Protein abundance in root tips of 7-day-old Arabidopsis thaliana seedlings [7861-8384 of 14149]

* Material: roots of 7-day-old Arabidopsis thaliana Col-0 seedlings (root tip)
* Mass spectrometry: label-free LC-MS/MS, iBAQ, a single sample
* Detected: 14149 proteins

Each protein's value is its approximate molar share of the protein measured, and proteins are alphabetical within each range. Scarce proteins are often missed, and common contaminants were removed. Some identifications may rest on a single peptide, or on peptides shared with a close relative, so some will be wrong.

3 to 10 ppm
* ABA4 – Protein ABA DEFICIENT 4, chloroplastic
* ABC1K8 – Protein ACTIVITY OF BC1 COMPLEX KINASE 8, chloroplastic
* ABCB6 – ABC transporter B family member 6
* ABCG14 – ABC transporter G family member 14
* ADC2 – Arginine decarboxylase 2
* AHK3 – Histidine kinase 3
* ALA5 – Probable phospholipid-transporting ATPase 5
* ALD1 – Aminotransferase ALD1, chloroplastic
* ALG12 – Dol-P-Man:Man(7)GlcNAc(2)-PP-Dol alpha-1,6-mannosyltransferase
* AMT2 – Ammonium transporter 2
* APE1L – DNA-(apurinic or apyrimidinic site) endonuclease
* APT5 – Adenine phosphoribosyltransferase 5
* ARF31 – B3 domain-containing protein At2g36080
* ARI7 – Probable E3 ubiquitin-protein ligase ARI7
* ARO1
* ARP – DNA-(apurinic or apyrimidinic site) endonuclease, chloroplastic
* ARR12 – Two-component response regulator ARR12
* ASPG2 – Protein ASPARTIC PROTEASE IN GUARD CELL 2
* At1g04555 – Transmembrane protein
* AT1G05280
* At1g10890 – Uncharacterized protein At1g10890
* At1g13810 – Restriction endonuclease, type II-like superfamily protein
* At1g15870 – Mitochondrial glycoprotein family protein
* At1g16810 – (thale cress) hypothetical protein
* At1g16840 – At1g16840/F17F16.27
* At1g16930 – F-box/FBD/LRR-repeat protein At1g16930
* At1g17220 – Translation initiation factor IF-2, chloroplastic
* At1g17640 – RRM domain-containing protein
* At1g18440 – Peptidyl-tRNA hydrolase, chloroplastic
* AT1G18460
* At1g20300 – Pentatricopeptide repeat-containing protein At1g20300, mitochondrial
* At1g20890 – Caveolin-1 protein
* At1g21780 – BTB/POZ domain-containing protein At1g21780
* At1g22430 – Alcohol dehydrogenase-like 1
* At1g23220 – Dynein light chain
* At1g24160 – Uncharacterized protein
* At1g27100 – (thale cress) hypothetical protein
* At1g28080 – RING finger protein
* At1g29960 – Peptidase S26 domain-containing protein
* AT1G30050
* At1g30570 – Probable receptor-like protein kinase At1g30570
* At1g31940 – Cystic fibrosis transmembrane conductance regulator
* At1g32375 – Probable FBD-associated F-box protein At1g32375
* At1g32460 – F5D14.24 protein
* At1g33050 – Uncharacterized protein
* At1g36990 – C-jun-amino-terminal kinase-interacting protein
* At1g48090 – Calcium-dependent lipid-binding family protein
* At1g48750 – (thale cress) hypothetical protein
* At1g49470 – At1g49470
* At1g50620 – PHD-type domain-containing protein
* At1g52140 – Avr9/Cf-9 rapidly elicited protein
* At1g53040 – tRNA (Met) cytidine acetyltransferase, putative (DUF616)
* At1g54540 – Late embryogenesis abundant protein LEA-2 subgroup domain-containing protein
* At1g56220 – Dormancy-associated protein homolog 3
* At1g62680 – Pentatricopeptide repeat-containing protein At1g62680, mitochondrial
* At1g64185 – (thale cress) hypothetical protein
* At1g64890 – Probable folate-biopterin transporter 7
* AT1G67510
* At1g67590 – Remorin C-terminal domain-containing protein
* AT1G67890
* At1g68440 – Transmembrane protein
* At1g68730 – DNL-type domain-containing protein
* AT1G70000
* At1g70500 – endo-polygalacturonase
* At1g70620 – Cyclin-like protein
* AT1G72040
* At1g72470 – Exocyst subunit Exo70 family protein
* At1g73090 – Uncharacterized protein At1g73090
* At1g73160 – Glycosyltransferase
* At1g73390 – At1g73390
* At1g73930 – AT1G73930 protein
* At1g75420 – UDP-Glycosyltransferase superfamily protein
* At1g78890 – At1g78890
* At1g80940 – F23A5.30 protein
* At2g01755 – DUF7734 domain-containing protein
* At2g02780 – Probable LRR receptor-like serine/threonine-protein kinase At2g02780
* At2g04690 – Pyridoxamine 5'-phosphate oxidase family protein
* At2g14110 – Haloacid dehalogenase-like hydrolase (HAD) superfamily protein
* At2g15900 – Sorting nexin-13
* At2g16250 – Probable LRR receptor-like serine/threonine-protein kinase At2g16250
* At2g16880 – Pentatricopeptide repeat-containing protein At2g16880
* At2g17580 – Putative poly(A) polymerase
* At2g17670 – Pentatricopeptide repeat-containing protein At2g17670
* At2g17972 – Expressed protein
* At2g18245 – Alpha/beta-Hydrolases superfamily protein
* At2g19160 – Core-2/I-branching beta-1,6-N-acetylglucosaminyltransferase family protein
* At2g19530 – Transmembrane protein
* At2g19870 – rRNA methyltransferase 1, mitochondrial
* At2g20410 – Expressed protein
* At2g24690 – B3 domain-containing protein REM-like 1
* At2g24830 – Zinc finger CCCH domain-containing protein 22
* At2g25560 – At2g25560/F13B15.22
* At2g25570 – Binding protein
* At2g25740 – Protein cereblon
* At2g26390 – Serpin-Z3
* At2g26695 – (thale cress) hypothetical protein
* At2g27360 – GDSL esterase/lipase At2g27360
* At2g27590 – Expressed protein
* At2g29900 – Presenilin-like protein At2g29900
* AT2G30160
* At2g30720 – Uncharacterized protein At2g30720
* At2g32870 – TRAF-like family protein
* At2g35736 – Uncharacterized protein
* At2g39500 – Transmembrane protein
* At2g41780 – At2g41780
* At2g43630 – Nucleusenvelope protein
* At2g43670 – Putative beta-1,3-glucanase, C terminal
* At2g44820 – (thale cress) hypothetical protein
* At2g44870 – Expressed protein
* At2g45010 – Cell number regulator 6
* At2g46290 – Eukaryotic translation initiation factor 3 subunit I
* At2g46320 – Mitochondrial substrate carrier family protein
* At2g47680 – DExH-box ATP-dependent RNA helicase DExH8
* At2g48100 – Exonuclease family protein
* At3g03040 – F-box protein At3g03040
* At3g03120 – ADP-ribosylation factor
* At3g03140 – Uncharacterized protein At3g03140
* At3g05155 – Sugar transporter ERD6-like 9
* At3g05810 – Small ribosomal subunit protein mS41 SAM domain-containing protein
* At3g06330 – RING/U-box superfamily protein
* At3g06460 – very-long-chain 3-oxoacyl-CoA synthase
* AT3G07530
* At3g07790 – (thale cress) hypothetical protein
* At3g09480 – Histone H2B.5
* At3g09490 – Uncharacterized protein
* At3g09800 – Coatomer subunit zeta-2
* At3g11420 – Uncharacterized protein
* At3g11960 – Cleavage and polyadenylation specificity factor (CPSF) A subunit protein
* At3g12650 – Transmembrane protein
* At3g12950 – Trypsin family protein
* At3g13910 – Uncharacterized protein
* AT3G14900
* At3g14910 – At3g14910
* At3g15240 – Uncharacterized protein At3g15240
* At3g21100 – RNA-binding (RRM/RBD/RNP motifs) family protein
* At3g25470 – RNA-binding S4 domain-containing protein
* At3g26100 – RCC1-like domain-containing protein
* At3g26380 – Alpha-galactosidase
* At3g27050 – AT3g27050/MOJ10_14
* At3g29010 – BPL/LPL catalytic domain-containing protein
* At3g29280 – Uncharacterized protein
* At3g30380 – Alpha/beta-Hydrolases superfamily protein
* AT3G42850
* At3g43540 – Initiation factor 4F subunit (DUF1350)
* At3g45090 – P-loop NTPase domain-containing protein LPA1 homolog 2
* At3g46450 – SEC14 cytosolic factor family protein / phosphoglyceride transfer family protein
* At3g47670 – pectinesterase
* At3g47940 – (thale cress) hypothetical protein
* At3g48180 – (thale cress) hypothetical protein
* At3g48250 – Pentatricopeptide repeat-containing protein At3g48250, chloroplastic
* At3g48450 – At3g48450
* At3g49000 – DNA-directed RNA polymerase III subunit RPC3
* At3g50050 – Uncharacterized protein At3g50050
* At3g50860 – AP-3 complex subunit sigma
* AT3G53320
* At3g53560 – Uncharacterized protein
* At3g54570 – (thale cress) hypothetical protein
* At3g56720 – Pre-mRNA-splicing factor
* AT3G57840
* At3g58030 – E3 ubiquitin-protein ligase RMA
* At3g59470 – (thale cress) hypothetical protein
* At4g01350 – Putative CHP-rich zinc finger protein
* AT4G01880
* At4g02405 – S-adenosyl-L-methionine-dependent methyltransferases superfamily protein
* At4g05090 – Putative 3'(2'),5'-bisphosphate nucleotidase, mitochondrial
* At4g09620 – Uncharacterized protein At4g09620
* AT4G10060
* At4g10300 – (S)-ureidoglycine aminohydrolase cupin domain-containing protein
* At4g10430 – TMPIT-like protein
* At4g11175 – Translation initiation factor IF-1, chloroplastic
* At4g12090 – Protein cornichon homolog 5
* At4g12300 – Cytochrome P450
* At4g12840 – GTPase Der (DUF707)
* At4g14100 – Uncharacterized protein At4g14100
* At4g14385 – Chromatin modification-related protein MEAF6
* At4g15380 – Uncharacterized protein
* At4g17070 – PPIase cyclophilin-type domain-containing protein
* At4g17540 – Uncharacterized protein
* At4g17940 – Uncharacterized protein AT4g17940
* At4g17960 – (thale cress) hypothetical protein
* At4g18400 – At4g18400
* At4g19190 – Uncharacterized zinc finger CCHC domain-containing protein At4g19190
* At4g20300 – Serine/Threonine-kinase, putative (DUF1639)
* At4g20325 – Ribonuclease H2 subunit B
* At4g23490 – AT4G23490 protein
* At4g24175 – Uncharacterized protein
* At4g25310 – 2-oxoglutarate (2OG) and Fe(II)-dependent oxygenase superfamily protein
* At4g27595 – WEB family protein At4g27595, chloroplastic
* AT4G30720
* At4g30900 – Endonuclease/exonuclease/phosphatase domain-containing protein
* At4g31170 – non-specific serine/threonine protein kinase
* At4g31320 – SAUR-like auxin-responsive protein family
* At4g33300 – Probable disease resistance protein At4g33300
* At4g33380 – Apple domain-containing protein
* At4g34360 – EEF1A lysine methyltransferase 4
* AT4G36980
* At4g38260 – (thale cress) hypothetical protein
* At4g38670 – Thaumatin-like protein
* At4g39420 – Spatacsin carboxy-terminus protein
* At4g39675 – Uncharacterized protein
* At5g02230 – Haloacid dehalogenase-like hydrolase (HAD) superfamily protein
* At5g02970 – AT5g02970/F9G14_280
* AT5G04480
* AT5G04840
* At5g06440 – AT5G06440 protein
* At5g07475 – At5g07475
* AT5G07980
* At5g08710 – Uncharacterized protein At5g08710
* At5g10740 – Probable protein phosphatase 2C 69
* At5g10820 – Probable folate-biopterin transporter 6
* At5g12220 – Uncharacterized protein At5g12220
* At5g13340 – (thale cress) hypothetical protein
* At5g13390 – NEF1
* At5g13830 – rRNA methyltransferase 2, mitochondrial
* At5g14440 – Surfeit locus protein 2 (SURF2)
* At5g16150 – Plastidic glucose transporter 4
* At5g18190 – Putative casein kinase
* At5g18230 – Uncharacterized protein At5g18230
* AT5G23760
* At5g23840 – MD-2-related lipid-recognition domain-containing protein
* At5g25590 – Uncharacterized protein
* At5g26330 – At5g26330
* At5g35400 – tRNA pseudouridine synthase
* At5g35735 – Cytochrome b561 and DOMON domain-containing protein At5g35735
* At5g37690 – GDSL esterase/lipase At5g37690
* At5g38930 – Germin-like protein subfamily 1 member 10
* AT5G40270
* AT5G41140
* At5g44170 – S-adenosyl-L-methionine-dependent methyltransferases superfamily protein
* At5g44390 – Berberine bridge enzyme-like 25
* At5g45310 – AT5g45310/K9E15_9
* AT5G47620
* At5g49470 – non-specific serine/threonine protein kinase
* AT5G51150
* At5g52410 – Oxidoreductase/transition metal ion-binding protein
* At5g55550 – (thale cress) hypothetical protein
* At5g57210 – Rab-GAP TBC domain-containing protein
* At5g57270 – Core-2/I-branching beta-1,6-N-acetylglucosaminyltransferase family protein
* AT5G57970
* At5g59140 – Elongin-C
* At5g61990 – Pentatricopeptide repeat-containing protein At5g61990, mitochondrial
* At5g63260 – Zinc finger CCCH domain-containing protein 67
* At5g63410 – Protein kinase domain-containing protein
* At5g63930 – Probable leucine-rich repeat receptor-like protein kinase At5g63930
* At5g64650 – 50S ribosomal protein L17
* At5g65180 – AT5G65180 protein
* At5g65880 – At5g65880
* At5g66010 – RRM domain-containing protein
* At5g67610 – Transmembrane protein (DUF2215)
* ATG13A – Autophagy-related protein 13a
* ATG1B – Serine/threonine-protein kinase ATG1b
* ATJ6 – Chaperone protein dnaJ 6
* ATRX – Protein CHROMATIN REMODELING 20
* AVT1C – Amino acid transporter AVT1C
* B'ETA – Serine/threonine protein phosphatase 2A 59 kDa regulatory subunit B' eta isoform
* BAM8 – Beta-amylase 8
* BCDH BETA1 – 2-oxoisovalerate dehydrogenase subunit beta 1, mitochondrial
* BCHB – BEACH domain-containing protein B
* BEH4 – BES1/BZR1 homolog protein 4
* BHLH123 – Transcription factor bHLH123
* BHLH140 – Transcription factor bHLH140
* BHLH79 – Transcription factor bHLH79
* BIOF – 8-amino-7-oxononanoate synthase
* BPC2 – Protein BASIC PENTACYSTEINE2
* BRN2 – RNA-binding protein BRN2
* BSL3 – Serine/threonine-protein phosphatase BSL3
* BZIP19 – Basic leucine zipper 19
* BZIP25 – Basic leucine zipper 25
* BZIP9 – Basic leucine zipper 9
* CBSX2 – CBS domain-containing protein CBSX2, chloroplastic
* CCZ1A – Vacuolar fusion protein CCZ1 homolog A
* CDKB1-2 – Cyclin-dependent kinase B1-2
* CESA7 – Cellulose synthase A catalytic subunit 7 [UDP-forming]
* CHI – Endochitinase CHI
* CHR17 – ISWI chromatin-remodeling complex ATPase CHR17
* CHR4 – Protein CHROMATIN REMODELING 4
* CIP4.1
* CKB3 – Casein kinase II subunit beta-3
* CKL1 – Casein kinase 1-like protein 1
* CKL5 – Casein kinase 1-like protein 5
* CLS – Cardiolipin synthase (CMP-forming)
* CML16 – Probable calcium-binding protein CML16
* CML9 – Calmodulin-like protein 9
* CNGC18 – Cyclic nucleotide-gated ion channel 18
* COBL8 – COBRA-like protein 8
* CPFTSY – Cell division protein FtsY homolog, chloroplastic
* CPK27 – Calcium-dependent protein kinase 27
* CPL4 – RNA polymerase II C-terminal domain phosphatase-like 4
* CPN60A2 – Chaperonin 60 subunit alpha 2, chloroplastic
* CRK6 – CDPK-related kinase 6
* CRRSP57 – Cysteine-rich repeat secretory protein 57
* CSLB5 – Cellulose synthase-like protein B5
* CSLC4 – Xyloglucan glycosyltransferase 4
* CTR1 – Serine/threonine-protein kinase CTR1
* CUL3B – Cullin-3B
* CXE15 – Strigolactones hydrolase CXE15
* CXE4 – Probable carboxylesterase 4, mitochondrial
* CYP704A2
* CYP710A2 – Cytochrome P450 710A2
* CYP716A2 – Cytochrome P450 716A2
* CYP71A27 – Cytochrome P450 71A27
* CYP86A8 – Cytochrome P450 86A8
* DCP2 – mRNA-decapping enzyme subunit 2
* DHFS – Dihydrofolate synthetase
* DI19-6 – Protein DEHYDRATION-INDUCED 19 homolog 6
* DPA – Transcription factor-like protein DPA
* DPB – Transcription factor-like protein DPB
* DPB2 – DNA polymerase epsilon subunit B
* DPS – Dehydrodolichyl diphosphate synthase 1
* DRP4A – Putative dynamin-related protein 4A
* DTX37 – Protein DETOXIFICATION 37
* DTX54 – Protein DETOXIFICATION 54
* EEN – Protein EIN6 ENHANCER
* ELCL – Protein ELC-like
* emb1273
* EMB2656
* EMB2761 – Threonine--tRNA ligase, chloroplastic/mitochondrial 2
* ENDO1 – Endonuclease 1
* ENDO4 – Endonuclease 4
* EPS1 – Protein ENHANCED PSEUDOMONAS SUSCEPTIBILITY 1
* ERCC1 – DNA excision repair protein ERCC-1
* EREX – PX domain-containing protein EREX
* ETR1 – Ethylene receptor 1
* EXO70C1 – Exocyst complex component EXO70C1
* EXPA20 – Expansin-A20
* F6'H2 – Feruloyl CoA ortho-hydroxylase 2
* FAB1A – 1-phosphatidylinositol-3-phosphate 5-kinase FAB1A
* FH14 – Formin-like protein 14
* FLAP1 – FLUCTUATING-LIGHT-ACCLIMATION protein 1, chloroplastic
* FOLK – Farnesol kinase, chloroplastic
* FOX5 – Berberine bridge enzyme-like 7
* FRO3 – Ferric reduction oxidase 3, mitochondrial
* FSD3 – Superoxide dismutase [Fe] 3, chloroplastic
* FT – Protein FLOWERING LOCUS T
* FTSH7 – ATP-dependent zinc metalloprotease FTSH 7, chloroplastic
* GALT6 – Hydroxyproline O-galactosyltransferase GALT6
* GASA14 – Gibberellin-regulated protein 14
* GATC – Glutamyl-tRNA(Gln) amidotransferase subunit C, chloroplastic/mitochondrial
* GATL4 – Probable galacturonosyltransferase-like 4
* GATL8 – Probable galacturonosyltransferase-like 8
* GC4 – Golgin candidate 4
* GCH1 – GTP cyclohydrolase 1
* GH3.3 – Indole-3-acetic acid-amido synthetase GH3.3
* GLO4 – Peroxisomal (S)-2-hydroxyacid oxidase GLO4
* GONST1 – GDP-mannose transporter GONST1
* GPL1 – GLABROUS1 enhancer-binding protein-like 1
* GRXS11 – Monothiol glutaredoxin-S11
* GT16 – Xyloglucan-specific galacturonosyltransferase 1
* GT6 – Glycosyltransferase 6
* GTE1 – Transcription factor GTE1
* GTG1 – GPCR-type G protein 1
* GULLO6 – Probable L-gulonolactone oxidase 6
* HAB1 – Protein phosphatase 2C 16
* HCC2 – Protein SCO1 homolog 2, mitochondrial
* HCF101 – Fe-S cluster assembly factor HCF101, chloroplastic
* HHP3 – Heptahelical transmembrane protein 3
* HIPP05 – Heavy metal-associated isoprenylated plant protein 5
* HIPP26 – Heavy metal-associated isoprenylated plant protein 26
* HIRA – Protein HIRA
* HSD2 – 11-beta-hydroxysteroid dehydrogenase-like 2
* HVA22C – HVA22-like protein c
* IAN13 – Immune-associated nucleotide-binding protein 13
* ICMEL1 – Probable isoprenylcysteine alpha-carbonyl methylesterase ICMEL1
* IPSP – Metal-independent phosphoserine phosphatase
* ISE2 – DExH-box ATP-dependent RNA helicase DExH15 chloroplastic
* ITPK3 – Inositol-tetrakisphosphate 1-kinase 3
* JAL42 – Jacalin-related lectin 42
* KAT3 – Potassium channel KAT3
* KCS1 – 3-ketoacyl-CoA synthase 1
* KEA1 – K(+) efflux antiporter 1, chloroplastic
* KIN4A – Kinesin-like protein KIN-4A
* KIP – Protein KINKY POLLEN
* KLCR3 – Protein KINESIN LIGHT CHAIN-RELATED 3
* KMS2 – Vacuole membrane protein KMS2
* LCV1 – Protein LIKE COV 1
* LCY1 – Lycopene beta cyclase, chloroplastic
* LECRK64 – Lectin-domain containing receptor kinase VI.4
* LIP4 – GDSL esterase/lipase LIP-4
* LOG7 – Cytokinin riboside 5'-monophosphate phosphoribohydrolase LOG7
* LOL2 – Protein LOL2
* LSF1 – Phosphoglucan phosphatase LSF1, chloroplastic
* LSH9 – Protein LIGHT-DEPENDENT SHORT HYPOCOTYLS 9
* LUG – Transcriptional corepressor LEUNIG
* MAP70.4 – Microtubule-associated protein 70-4
* MFP1 – MAR-binding filament-like protein 1
* MGD1 – Monogalactosyldiacylglycerol synthase 1, chloroplastic
* MIZ1 – Protein MIZU-KUSSEI 1
* MORF4 – Multiple organellar RNA editing factor 4, mitochondrial
* MPK17 – Mitogen-activated protein kinase 17
* MRS2-2 – Magnesium transporter MRS2-2
* MSH1 – DNA mismatch repair protein MSH1, mitochondrial
* MSH2 – DNA mismatch repair protein MSH2
* MTPC2 – Metal tolerance protein C2
* MUR4 – UDP-arabinose 4-epimerase 1
* MYC3 – Transcription factor MYC3
* MYOB6 – Probable myosin-binding protein 6
* NAC017 – NAC domain-containing protein 17
* NDX – Nodulin homeobox
* NFXL1 – NF-X1-type zinc finger protein NFXL1
* NIFU3 – NifU-like protein 3, chloroplastic
* NIK2 – Protein NSP-INTERACTING KINASE 2
* NLP7 – Protein NLP7
* NMAT2 – Nuclear intron maturase 2, mitochondrial
* NPF1.1 – Protein NRT1/ PTR FAMILY 1.1
* NRPD4 – DNA-directed RNA polymerases IV and V subunit 4
* NRPE1 – DNA-directed RNA polymerase V subunit 1
* OBE3 – Protein OBERON 3
* OCT7 – Organic cation/carnitine transporter 7
* OFUT24 – O-fucosyltransferase 24
* OFUT30 – O-fucosyltransferase 30
* ORC2 – Origin of replication complex subunit 2
* PAE10 – Pectin acetylesterase 10
* PARN – Poly(A)-specific ribonuclease PARN
* PCH2 – Pachytene checkpoint protein 2 homolog
* PCMP-E1 – Pentatricopeptide repeat-containing protein At5g59600
* PDCB5 – PLASMODESMATA CALLOSE-BINDING PROTEIN 5
* PEX16 – Peroxisome biogenesis protein 16
* PHO1-H5 – Phosphate transporter PHO1 homolog 5
* PHYA – Phytochrome A
* PI4KB1 – Phosphatidylinositol 4-kinase beta 1
* PIGA – Phosphatidylinositol N-acetylglucosaminyltransferase subunit A
* PILS7 – Protein PIN-LIKES 7
* PIP2-6 – Probable aquaporin PIP2-6
* PIRL2 – Plant intracellular Ras-group-related LRR protein 2
* PLP3A – Thioredoxin domain-containing protein PLP3A
* PLP9 – Probable inactive patatin-like protein 9
* PLT4 – Probable polyol transporter 4
* POL2A – DNA polymerase epsilon catalytic subunit A
* POL2B – DNA polymerase epsilon catalytic subunit B
* POT8 – Potassium transporter 8
* PP2C46 – Probable protein phosphatase 2C 46
* PP2C64 – Probable protein phosphatase 2C 64
* PRD1 – Protein PUTATIVE RECOMBINATION INITIATION DEFECT 1
* PRL2 – Protein pleiotropic regulator PRL2
* PRORP2 – Proteinaceous RNase P 2
* PSI3 – Protein PSK SIMULATOR 3
* PUMPKIN – Uridylate kinase PUMPKIN, chloroplastic
* RABA3 – Ras-related protein RABA3
* RBL20 – Rhomboid-like protein 20
* RBL4 – RHOMBOID-like protein 4
* RBOHC – Respiratory burst oxidase homolog protein C
* REF6 – Lysine-specific demethylase REF6
* RGI1 – LRR receptor-like serine/threonine-protein kinase RGI1
* RH47 – DEAD-box ATP-dependent RNA helicase 47, mitochondrial
* RIN2 – E3 ubiquitin protein ligase RIN2
* RING1A – Putative E3 ubiquitin-protein ligase RING1a
* RL2 – Protein RADIALIS-like 2
* RPL18 – Large ribosomal subunit protein uL18c
* rpoB – DNA-directed RNA polymerase subunit beta
* RUS2 – Protein root UVB sensitive 2, chloroplastic
* SAG101 – Senescence-associated carboxylesterase 101
* SAMC2 – Probable S-adenosylmethionine carrier 2, chloroplastic
* SAP13 – Zinc finger AN1 and C2H2 domain-containing stress-associated protein 13
* SBE3 – 1,4-alpha-glucan-branching enzyme 3, chloroplastic/amyloplastic
* SBH2 – Sphinganine C4-monooxygenase 2
* SBT3.5 – Subtilisin-like protease SBT3.5
* SCL1 – Scarecrow-like protein 1
* SCL11 – Scarecrow-like protein 11
* SCPL12 – Serine carboxypeptidase-like 12
* SCPL6 – Serine carboxypeptidase-like 6
* SDE3 – Probable RNA helicase SDE3
* SIS3 – E3 ubiquitin-protein ligase SIS3
* SIS8 – Probable serine/threonine-protein kinase SIS8
* SKIP1 – F-box protein SKIP1
* SKL1 – Probable inactive shikimate kinase like 1, chloroplastic
* sks3
* SMP1 – Pre-mRNA-splicing factor SLU7-A
* SNL3 – Paired amphipathic helix protein Sin3-like 3
* SOL1 – Carboxypeptidase SOL1
* SPA4 – Protein SPA1-RELATED 4
* SPC25 – Kinetochore protein SPC25 homolog
* SPI – Protein SPIRRIG
* SPL12 – Squamosa promoter-binding-like protein 12
* SPX2 – SPX domain-containing protein 2
* SQE6 – Squalene epoxidase 6
* SRPK4
* SS4 – Probable starch synthase 4, chloroplastic/amyloplastic
* SUC3 – Sucrose transport protein SUC3
* SUS5 – Sucrose synthase 5
* SUVH1 – Histone-lysine N-methyltransferase, H3 lysine-9 specific SUVH1
* SUVR2 – Probable inactive histone-lysine N-methyltransferase SUVR2
* SUVR5 – Histone-lysine N-methyltransferase SUVR5
* SYP23 – Syntaxin-23
* TADA – tRNA(adenine(34)) deaminase, chloroplastic
* TAF12 – Transcription initiation factor TFIID subunit 12
* TAF12B – Transcription initiation factor TFIID subunit 12b
* TAF6B – Transcription initiation factor TFIID subunit 6b
* TBL25 – Protein trichome birefringence-like 25
* TBL28 – Protein trichome birefringence-like 28
* TBL6 – Protein trichome birefringence-like 6
* TCP14 – Transcription factor TCP14
* TGA2 – Transcription factor TGA2
* TIK – TIR domain-containing protein
* TOM3 – Tobamovirus multiplication protein 3
* TPPB – Trehalose-phosphate phosphatase B
* TPS19 – Terpenoid synthase 19
* TPS25 – Terpenoid synthase 25
* TPST – Protein-tyrosine sulfotransferase
* TRAF1A – TNF receptor-associated factor homolog 1a
* TRB1 – Telomere repeat-binding factor 1
* TRZ1 – tRNase Z TRZ1
* TRZ4 – tRNAse Z TRZ4, mitochondrial
* TT9 – Protein TRANSPARENT TESTA 9
* TTL1 – TPR repeat-containing thioredoxin TTL1
* TTL4 – TPR repeat-containing thioredoxin TTL4
* TTN9
* TUBG2 – Tubulin gamma-2 chain
* UBP27 – Ubiquitin carboxyl-terminal hydrolase 27
* UGT72E3 – UDP-glycosyltransferase 72E3
* UGT76D1 – UDP-glycosyltransferase 76D1
* UPL1 – E3 ubiquitin-protein ligase UPL1
* UXT1 – UDP-xylose transporter 1
* VHA-B3 – V-type proton ATPase subunit B3
* VIL1 – VIN3-like protein 1
* VIL2 – VIN3-like protein 2
* VPS32.1 – Vacuolar protein sorting-associated protein 32 homolog 1
* VPS37-2 – Vacuolar protein-sorting-associated protein 37 homolog 2
* VTE4 – Tocopherol O-methyltransferase, chloroplastic
* WCRKC2 – Thioredoxin-like 3-2, chloroplastic
* WDL6 – Protein WVD2-like 6
* WDR5B – COMPASS-like H3K4 histone methylase component WDR5B
* XGD1 – Xylogalacturonan beta-1,3-xylosyltransferase
* YSL2 – Metal-nicotianamine transporter YSL2
* ZFN2 – Zinc finger CCCH domain-containing protein 26